Leucobacter sp. HA-1 growth versus uninoculated control in medium with Bacillus sp. HC-1 lysate: supernatant metabolites

Leucobacter sp. HA-1, the primary sulfonamide degrader of a bacterial consortium, needs growth factors from partner strains. Here 1/10 LB medium containing a filtered cell lysate of Bacillus sp. HC-1 was either inoculated with HA-1 or left uninoculated for 5 days at 30 °C. Cell-free supernatants were then compared by untargeted LC-MS in negative mode. Decreases point to compounds consumed by HA-1, and increases to compounds it released.

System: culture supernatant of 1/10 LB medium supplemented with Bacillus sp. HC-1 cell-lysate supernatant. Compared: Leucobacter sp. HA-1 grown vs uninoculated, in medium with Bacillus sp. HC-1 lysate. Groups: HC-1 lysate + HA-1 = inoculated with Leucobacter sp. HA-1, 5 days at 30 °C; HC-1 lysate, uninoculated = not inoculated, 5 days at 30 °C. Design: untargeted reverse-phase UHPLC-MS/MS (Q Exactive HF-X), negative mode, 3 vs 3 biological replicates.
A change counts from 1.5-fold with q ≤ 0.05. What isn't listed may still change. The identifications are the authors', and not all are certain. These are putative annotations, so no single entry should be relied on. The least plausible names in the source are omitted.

Of 94 compounds tested, 9 were higher and 4 lower in “HC-1 lysate + HA-1” than in “HC-1 lysate, uninoculated”.

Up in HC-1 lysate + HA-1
molecule	fold change	replicates agreeing
3-Methyl-2-oxobutanoic acid	11-fold	3/3
2-Isopropylmalic acid	4.4-fold	3/3
Isocitric acid	3.2-fold	3/3
Citric acid	3.2-fold	3/3
gamma-Glu-Leu	3.1-fold	3/3
Succinic acid	2.8-fold	3/3
Indole-3-acetic acid	1.8-fold	3/3
Thr-Val	1.7-fold	3/3
Malic acid	1.6-fold	3/3

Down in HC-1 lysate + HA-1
molecule	fold change	replicates agreeing
Asn-Ile	3.8-fold	3/3
Fumaric acid	2.9-fold	3/3
GMP	2.8-fold	3/3
4-Hydroxyphenylacetic acid	2.6-fold	3/3

The largest increases are 3-methyl-2-oxobutanoate and 2-isopropylmalate, intermediates of branched-chain amino acid (valine and leucine) biosynthesis, together with the TCA-cycle acids citrate, isocitrate and succinate. Fumarate decreased while malate rose. The supernatant integrates uptake and secretion, so a change does not show which process drove it.